## Metabolites of cultured Leishmania donovani Core Group promastigotes from the Indian subcontinent

Leishmania donovani causes visceral leishmaniasis in the Indian subcontinent, where most recent cases came from a genetically homogeneous population called the Core Group. Clones derived from Nepalese and Indian clinical isolates of this group were grown as promastigotes, the insect-stage form, in serum-supplemented medium. The parasites were quenched in stationary phase, washed and extracted for untargeted hydrophilic-interaction LC-MS.

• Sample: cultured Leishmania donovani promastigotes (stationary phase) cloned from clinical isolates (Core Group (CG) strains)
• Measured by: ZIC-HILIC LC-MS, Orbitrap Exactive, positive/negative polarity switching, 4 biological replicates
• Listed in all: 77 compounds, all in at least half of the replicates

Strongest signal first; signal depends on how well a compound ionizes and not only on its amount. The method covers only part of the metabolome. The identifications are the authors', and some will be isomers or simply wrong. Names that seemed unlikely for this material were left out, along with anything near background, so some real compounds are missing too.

| Rank | Metabolite |
| --- | --- |
| 1 | Valine |
| 2 | Isoleucine |
| 3 | Glutamic acid |
| 4 | Alanine |
| 5 | Glutamine |
| 6 | Proline |
| 7 | Phenylalanine |
| 8 | Aspartic acid |
| 9 | Lysine |
| 10 | Arginine |
| 11 | Methionine |
| 12 | Histidine |
| 13 | Tyrosine |
| 14 | Asparagine |
| 15 | Threonine |
| 16 | Glycine |
| 17 | PC 36:3 |
| 18 | PC 36:4 |
| 19 | Serine |
| 20 | PC 36:2 |
| 21 | Maleic acid or Fumaric acid |
| 22 | Cystathionine |
| 23 | PC 38:5 |
| 24 | Glycerophosphoinositol |
| 25 | SPB 16:0;O2 |
| 26 | PC 38:6 |
| 27 | Putrescine |
| 28 | PC 36:1 |
| 29 | Tryptophan |
| 30 | PC 38:4 |
| 31 | Citrulline |
| 32 | Pyruvic acid |
| 33 | Ornithine |
| 34 | Adenosine |
| 35 | Glycerophosphocholine |
| 36 | Hypoxanthine |
| 37 | PC 34:3 |
| 38 | Glycerol 3-phosphate |
| 39 | Phosphate |
| 40 | PC 38:3 |
| 41 | LPC 18:1 |
| 42 | LPC 18:2 |
| 43 | Phosphoenolpyruvic acid |
| 44 | PC 34:2 |
| 45 | Glycerophosphoethanolamine |
| 46 | Sphinganine |
| 47 | UMP |
| 48 | Xanthine |
| 49 | Argininosuccinic acid |
| 50 | Trypanothione disulfide |
| 51 | LPC 18:0 |
| 52 | Hexose phosphate |
| 53 | PC 32:2 |
| 54 | PC 34:1 |
| 55 | Phosphoethanolamine |
| 56 | Uracil |
| 57 | AMP |
| 58 | PE 36:3 |
| 59 | Dihydroxyacetone phosphate |
| 60 | Adenine |
| 61 | PC 32:1 |
| 62 | PE 36:4 |
| 63 | Pantothenic acid |
| 64 | Nicotinamide |
| 65 | PC 32:0 |
| 66 | 5'-Methylthioadenosine |
| 67 | gamma-Glu-Cys |
| 68 | PC 30:0 |
| 69 | Mevalonic acid |
| 70 | S-Adenosylmethionine |
| 71 | Guanosine |
| 72 | LPC 16:0 |
| 73 | 1-Pyrroline-5-carboxylic acid |
| 74 | PE 38:6 |
| 75 | CAR 2:0 |
| 76 | Linoleic acid |
| 77 | PI 36:3 |

Free amino acids fill the top of the list, led by valine, isoleucine and glutamate, and phosphatidylcholines are the main lipid class detected. Urea-cycle intermediates such as citrulline, ornithine and argininosuccinate appear. So does trypanothione disulfide, the oxidized form of the thiol that kinetoplastid parasites use in place of glutathione.